Metabolites in Candida albicans cells exposed to phosphate-buffered saline

Cells of the fungal pathogen Candida albicans were exposed to phosphate-buffered saline as the untreated reference in a study of a metal-based antifungal strategy that targets iron homeostasis. Polar metabolites and some lipids were extracted with aqueous methanol after bead grinding and profiled by reversed-phase LC-MS in positive and negative ion modes.

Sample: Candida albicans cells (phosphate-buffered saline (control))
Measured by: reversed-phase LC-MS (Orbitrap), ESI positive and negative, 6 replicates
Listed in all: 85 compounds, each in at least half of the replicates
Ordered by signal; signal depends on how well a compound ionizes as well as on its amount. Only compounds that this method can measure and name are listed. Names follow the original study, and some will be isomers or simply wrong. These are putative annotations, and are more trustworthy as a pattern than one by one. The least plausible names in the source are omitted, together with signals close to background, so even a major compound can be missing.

Arabitol; Arginine; Glutamic acid; 5'-Methylthioadenosine; Glutamine; Tyrosine; Malic acid; Citric acid; CAR 2:0; Ornithine; Aspartic acid; Pantothenic acid; Glycerophosphoethanolamine; LPC 18:2; Phosphate; GABA; Succinic acid; Carnitine; Lysine; Adenosine; Glutathione disulfide; Tryptophan; Cystathionine; O-Acetylhomoserine.
Nicotinic acid; Adenine; Glycerophosphocholine; Asparagine; Nicotinamide; Palmitoleic acid; Saccharopine; PC 16:0_18:1; S-Adenosylmethionine; UTP; UDP; 2-Aminobutyric acid; Threonine; Glycerophosphoric acid; Pyridoxal 5'-phosphate; Spermidine; 2-Oxoadipic acid; CTP; Adenylosuccinic acid; Phenylalanine; Hypoxanthine; GDP-mannose; gamma-Glu-Leu; Citrulline.
CDP; GDP; Argininosuccinic acid; 1-Methyladenosine; PC; Tryptophol; GMP; PE 16:0_18:1; 3-Phosphoglyceric acid; Methionine; Anthranilic acid; CDP-choline; Uracil; CMP; Myristic acid; S-Adenosylhomocysteine; PC 18:1_18:2; Sphinganine; Biotin; LPE 16:0; Uridine; LPC 18:0; Phytosphingosine; LPE 16:1.
UMP; PC 18:2_18:2; Phosphoenolpyruvic acid; DG 18:1_18:1; FMN; Deoxyguanosine; Xanthine; Pseudouridine; Leu-Leu; Farnesyl pyrophosphate; Pyridoxine; Riboflavin; Sulfate.

Arabitol, a polyol that C. albicans is well known to produce, leads the list, followed by free amino acids such as arginine, glutamate and glutamine. Intermediates of arginine biosynthesis, including ornithine, citrulline and argininosuccinic acid, are also detected, alongside nucleotides, sugar nucleotides such as GDP-mannose, and cofactors such as S-adenosylmethionine and pyridoxal 5'-phosphate.